Title: Metabolites in feces of people with a low response to metformin (negative-ion LC-MS)

Stool was collected from people taking metformin whose response to the drug was classed as low, and was profiled by untargeted reverse-phase LC-MS in negative-ion mode. Metformin is the standard first-line oral drug for type 2 diabetes. Much of an oral dose stays in the gut, where it alters the microbiota and bile acid handling. Fecal metabolites come from diet, host secretions such as bile, and bacterial metabolism.

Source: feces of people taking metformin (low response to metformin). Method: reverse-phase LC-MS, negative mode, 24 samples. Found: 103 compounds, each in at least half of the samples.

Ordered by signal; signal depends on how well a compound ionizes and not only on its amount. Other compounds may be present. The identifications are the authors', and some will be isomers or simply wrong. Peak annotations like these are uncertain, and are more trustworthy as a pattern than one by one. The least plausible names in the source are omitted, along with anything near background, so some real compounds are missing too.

- Cholic acid
- Urobilinogen
- Deoxycholic acid
- Xanthine
- Glucuronic acid
- 12-Ketochenodeoxycholic acid
- Malic acid
- Succinic acid
- 3-(3-Hydroxyphenyl)propanoic acid
- Uridine
- Inosine
- Phenylalanine
- Stercobilin
- 2-Hydroxy-3-methylpentanoic acid
- Aspartic acid
- Glucose
- LPE 18:2
- 2-Hydroxyglutaric acid
- Tryptophan
- Ile-Val
- 1,7-Dimethyluric acid
- Guanosine
- Gly-Leu
- Threonine
- Dihydrocaffeic acid
- Uric acid
- Xanthosine
- Taurine
- 4-Hydroxyphenyllactic acid
- N-Acetylleucine
- N-Acetylmuramic acid
- Picolinic acid
- Azelaic acid
- 13-HODE
- Gly-Val
- Genistein
- 1-Methylxanthine
- Deoxyuridine
- Suberic acid
- Ile-Ser
- Glutamine
- LPC 18:1
- Ala-Ile
- Leu-Leu
- Ala-Leu
- Leu-Ile
- Thr-Ile
- Ala-Val
- FA 18:2;O
- 4-Pyridoxic acid
- Threonic acid
- gamma-Glu-Gly
- Enterolactone
- N-Acetylalanine
- N-Acetylvaline
- Ile-Thr
- Protocatechuic acid
- Indolelactic acid
- gamma-Glu-Gln
- Orotic acid
- 3-Hydroxybenzoic acid
- Phenol sulfate
- Rhamnose
- Sucrose
- Tetradecanedioic acid
- Caffeic acid
- Lithocholic acid
- Val-Glu
- gamma-Glu-Ser
- Phenylacetylglutamine
- Soyasapogenol B
- Ala-Ala
- Leu-Asp
- Val-Phe
- gamma-Glu-Met
- gamma-Glu-Tyr
- Leu-Ala
- Ala-Phe
- 3-Ureidopropionic acid
- Dihydroferulic acid
- Undecanedioic acid
- Ser-Gln
- Val-Lys
- Arginine
- Guanine
- Tartaric acid
- Glycolithocholic acid
- Tridecanedioic acid
- Leu-Tyr
- Thymidine
- Ser-Pro
- Sorbitol
- Trp-Val
- Leu-Trp
- Val-Asn
- Thr-Trp
- Trp-Asn
- gamma-Glu-Trp
- Tyr-Tyr
- Val-Trp
- Trp-Gly
- Tyr-Val
- 3-Methylhistidine

Bile acids (cholic, deoxycholic and 12-ketochenodeoxycholic acid) lead the list, together with the bacterial bilirubin breakdown product urobilinogen; the related stercobilin also appears. These reflect biliary secretion and conversion by gut bacteria. Many short peptides from incomplete protein digestion appear, as do diet-derived compounds such as genistein and the microbial lignan product enterolactone.